Title: Serum metabolites of female C57BL/6 mice on a control diet (positive-mode LC-MS)

Serum was collected from adult female C57BL/6 mice kept on a standard diet for 12 weeks. They served as the control group in a study of dietary spermidine-rich wheat germ extract and ovarian function. Metabolites were measured by untargeted reverse-phase LC-MS in positive ion mode.

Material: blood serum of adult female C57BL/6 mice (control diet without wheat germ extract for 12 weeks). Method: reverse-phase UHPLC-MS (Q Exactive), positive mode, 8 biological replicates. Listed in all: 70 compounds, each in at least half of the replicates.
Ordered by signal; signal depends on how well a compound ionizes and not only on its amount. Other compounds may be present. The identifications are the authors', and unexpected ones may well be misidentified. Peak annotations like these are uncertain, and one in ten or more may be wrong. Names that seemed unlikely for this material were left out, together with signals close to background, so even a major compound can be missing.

- PC 16:0_22:6
- PC 16:0_20:4
- PC 18:0_20:4
- PC 16:0_18:1
- PC 16:0_20:3
- LPC 22:6
- PC 18:1_22:6
- LPC 20:4
- LPC 18:1
- LPC 20:5
- PC 18:0_22:5
- CAR 2:0
- PC 16:0_16:0
- PC 16:0_18:3
- Isoleucine
- CAR 4:0
- CAR 16:0
- LPE 22:6
- LPC 18:3
- PC 16:0_16:1
- Sphinganine
- PE P-18:0/22:6
- CAR 3:0
- LPC 20:0
- CAR 6:0
- CAR 5:0
- gamma-Glu-Leu
- PC 16:0_22:5
- LPC 14:0
- Phenylacetylglycine
- LPC 20:2
- LPE 18:0
- LPC 15:0
- Creatine
- CAR 12:0
- Corticosterone
- DG 18:0_18:2
- Proline
- Cholic acid
- Glycerophosphocholine
- Serotonin
- gamma-Glu-Tyr
- Trimethylamine N-oxide
- CAR 4:0;OH
- N1-Methyl-4-pyridone-3-carboxamide
- LPC 22:0
- CAR 10:0
- CAR 8:0
- N1-Methyl-2-pyridone-5-carboxamide
- 5'-Methylthioadenosine
- Lysine
- S1P
- Riboflavin
- Stachydrine
- Equol 7-O-glucuronide
- Deoxycarnitine
- Sphingosine
- Spermidine
- gamma-Glu-Val
- N6,N6,N6-Trimethyllysine
- Nicotinamide
- Hexanoylglycine
- Val-Trp
- 1-Methylguanosine
- Ornithine
- N8-Acetylspermidine
- Urocanic acid
- 1-Methyladenosine
- Daidzein  seen in 5 of 8
- Ergothioneine

Phosphatidylcholines carrying polyunsaturated chains such as 22:6 and 20:4 lead the list, followed by lysophosphatidylcholines. A series of acylcarnitines from acetylcarnitine up to palmitoylcarnitine is detected. Corticosterone, the main glucocorticoid of rodents, and the polyamines spermidine and N8-acetylspermidine are detected at low intensity.